Serum short-chain fatty acids in tumour-bearing mice given oral Bletilla striata polysaccharide

Mice carrying orthotopic breast tumours received oral polysaccharide from the tubers of the orchid Bletilla striata, a glucomannan-rich fibre that host enzymes cannot digest but gut bacteria can ferment. Untreated tumour-bearing mice served as controls. Short-chain fatty acids, the main microbial fermentation products, were quantified in serum by targeted gas chromatography–mass spectrometry.

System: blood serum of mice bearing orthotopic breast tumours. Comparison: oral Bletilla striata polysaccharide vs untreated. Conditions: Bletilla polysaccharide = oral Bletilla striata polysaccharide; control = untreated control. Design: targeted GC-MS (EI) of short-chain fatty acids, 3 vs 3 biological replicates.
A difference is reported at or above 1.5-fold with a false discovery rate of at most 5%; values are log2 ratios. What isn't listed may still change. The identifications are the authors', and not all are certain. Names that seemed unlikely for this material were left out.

Of 7 compounds compared, 1 was higher and 1 lower in “Bletilla polysaccharide” than in “control”.

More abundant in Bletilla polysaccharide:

| Compound | Log2 fold change | Replicates agreeing |
| --- | --- | --- |
| Isovaleric acid | +0.8 | 3/3 |

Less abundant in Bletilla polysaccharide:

| Name | Log2 fold change | Replicates agreeing |
| --- | --- | --- |
| Caproic acid | -3.0 | 3/3 |

Only seven short-chain fatty acids were measured, and two of them differ: isovaleric acid, a product of bacterial leucine fermentation, is higher, while caproic (hexanoic) acid is markedly lower. Caproic acid is a minor serum component, so its large fold change rests on low concentrations. The major acids, acetate, propionate and butyrate, did not pass the test for change.